Title: Ribitol

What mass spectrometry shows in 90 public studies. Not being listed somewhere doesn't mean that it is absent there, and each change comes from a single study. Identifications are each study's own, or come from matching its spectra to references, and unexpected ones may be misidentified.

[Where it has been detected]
• blood plasma (Homo sapiens) [17 studies]
• blood serum (Mus musculus) [8 studies]
• urine (Homo sapiens) [5 studies]
• blood serum (Homo sapiens) [5 studies]
• feces (Homo sapiens) [4 studies]
• gastrocnemius muscle (Mus musculus) [3 studies]
• liver (Mus musculus) [3 studies]
• breast milk (Homo sapiens) [2 studies]
• feces (Mus musculus) [2 studies]
• blood plasma (Mus musculus) [2 studies]
• cecal contents (Mus musculus) [2 studies]
• quadriceps muscle (Mus musculus) [2 studies]
• brain (Mus musculus) [2 studies]
• grain (Oryza sativa) [2 studies]
• cultured cells (Staphylococcus aureus) [2 studies]
• cultured cells (Streptococcus pneumoniae) [2 studies]
• blood serum (Sus scrofa) [2 studies]
• leaf (Amaranthus caudatus) [1 study]
• seed (Amaranthus caudatus) [1 study]
• leaf (Amaranthus cruentus) [1 study]
• leaf (Amaranthus hypochondriacus) [1 study]
• hindgut (Apis mellifera) [1 study]
• taproot (Beta vulgaris) [1 study]
• milk (Bos taurus) [1 study]
• whole body (Drosophila melanogaster) [1 study]
• head (Drosophila melanogaster) [1 study]
• cecal contents (Gallus gallus) [1 study]
• HEK293 cells (Homo sapiens) [1 study]
• colostrum (Homo sapiens) [1 study]
• Ramos cells (Homo sapiens) [1 study]
• PC-3M cells (Homo sapiens) [1 study]
• patient-derived xenograft tumor (Homo sapiens with Mus musculus) [1 study]
• breast tumor (Homo sapiens) [1 study]
• meconium (Homo sapiens) [1 study]
• MCF-7 cells (Homo sapiens) [1 study]
• MDA-MB-231 cells (Homo sapiens) [1 study]
• glioblastoma xenograft (Homo sapiens with Mus musculus) [1 study]
• pancreas (Homo sapiens) [1 study]
• Panc 10.05 cells (Homo sapiens) [1 study]
• ISE6 cells (Ixodes scapularis) [1 study]
• ISE6 cells (Ixodes scapularis with Anaplasma phagocytophilum) [1 study]
• ISE6 cells (Ixodes scapularis with Borrelia burgdorferi) [1 study]
• ISE6 cells (Ixodes scapularis with Rickettsia buchneri) [1 study]
• flower (Kalanchoe fedtschenkoi) [1 study]
• shoot tip (Kalanchoe fedtschenkoi) [1 study]
• root tip (Kalanchoe fedtschenkoi) [1 study]
• stem (Kalanchoe fedtschenkoi) [1 study]
• seed (Medicago truncatula) [1 study]
• lung (Mus musculus) [1 study]
• skeletal muscle (Mus musculus) [1 study]
• visceral white adipose tissue (Mus musculus) [1 study]
• embryonic stem cells (Mus musculus) [1 study]
• prostate (Mus musculus) [1 study]
• placenta (Mus musculus) [1 study]
• fetal serum (Mus musculus) [1 study]
• cerebral cortex (Mus musculus) [1 study]
• embryonic fibroblasts (Mus musculus) [1 study]
• striatum (Mus musculus) [1 study]
• heart (Mus musculus) [1 study]
• leaf (Nicotiana tabacum) [1 study]
• leaf (Pisum sativum) [1 study]
• cecal content (Rattus norvegicus) [1 study]
• blood serum (Rattus norvegicus) [1 study]
• urine (Rattus norvegicus) [1 study]
• cultured cells (Saccharomyces cerevisiae) [1 study]
• heart (Sus scrofa) [1 study]
• mycelium (Verticillium dahliae) [1 study]
• leaf (Vitis vinifera) [1 study]
• grassland soil (microbial community) [1 study]
• forest soil (microbial community) [1 study]
• hindgut (microbial community with Apis mellifera) [1 study]
• supragingival dental plaque (microbial community with Homo sapiens) [1 study]

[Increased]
• stroke ipsilateral vs sham, 1 day [brain tissue (cortex, hippocampus and thalamus) of male C57BL/6J mice]: 1.7-fold (n=6)
• Charles River (hyperparasitemia-susceptible) vs Jackson (resistant) vendor mice [cecal content of 7-week-old female C57BL/6 mice]: 2.1-fold (n=6)
• manganese stress vs untreated [Streptococcus pneumoniae D39 cells grown in chemically defined medium]: 2.3-fold (n=6)
• spxB mutant vs wild type [Streptococcus pneumoniae D39 cells grown in chemically defined medium]: 1.9-fold (n=6)
• spxB lctO double mutant vs wild type [Streptococcus pneumoniae D39 cells grown in chemically defined medium]: 3.7-fold (n=6)
• cefoperazone in drinking water vs clean water [feces of mice]: 24000-fold (n=5)
• antibiotic treatment vs untreated [feces of female C57BL/6J mice]: 3.1-fold (n=8)
• redeye mutant vs iso31 control [heads of mixed-sex adult Drosophila melanogaster on the iso31 background]: 2-fold (n=5)
• KMT9α siRNA knockdown vs control siRNA (72 h) [human PC-3M prostate cancer cells]: 5.1-fold (n=6)
• 120 d storage at 5 °C vs at harvest [taproots of greenhouse-grown sugarbeet (Beta vulgaris) plants]: 2.6-fold (n=6)
• 40 d storage at 12 °C vs at harvest [taproots of greenhouse-grown sugarbeet (Beta vulgaris) plants]: 2.4-fold (n=6)
• 120 d storage at 12 °C vs at harvest [taproots of greenhouse-grown sugarbeet (Beta vulgaris) plants]: 3.6-fold (n=6)
• storage at 12 °C vs 5 °C, both for 40 d [taproots of greenhouse-grown sugarbeet (Beta vulgaris) plants]: 2-fold (n=6)

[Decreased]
• acute GvHD onset vs no GvHD, both after allogeneic stem cell transplant [EDTA blood plasma of adults]: 1.5-fold (n=12)
• human serum vs RPMI medium [Staphylococcus aureus strain BPH2760 cells]: 2.3-fold (n=6)
• RPMI + galactose vs RPMI + glucose [cells of Streptococcus pneumoniae blood isolate 180/15 (serotype 3)]: 11-fold (n=6)
• Pkm2 knockout (4-hydroxytamoxifen-induced Cre-ER) vs wild type [immortalized mouse embryonic fibroblasts (Pkm2 floxed, Cre-ER)]: 1.7-fold (n=4)
• cultivar Emerald Tassels vs Coral Fountain [mature grains of Amaranthus caudatus]: 2-fold (n=3)
• high sugar diet (7 days) vs control diet, both fasted [bodies (thorax and abdomen) of adult male Drosophila melanogaster (w1118CS)]: 2-fold (n=5)
• high sugar diet (7 days) vs control diet, both refed with glucose [bodies (thorax and abdomen) of adult male Drosophila melanogaster (w1118CS)]: 7.6-fold (n=5)

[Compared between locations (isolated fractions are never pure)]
• root tip vs mature leaf [Kalanchoe fedtschenkoi]: 5.9-fold lower (n=3)
• stem vs mature leaf [Kalanchoe fedtschenkoi]: 5.3-fold lower (n=3)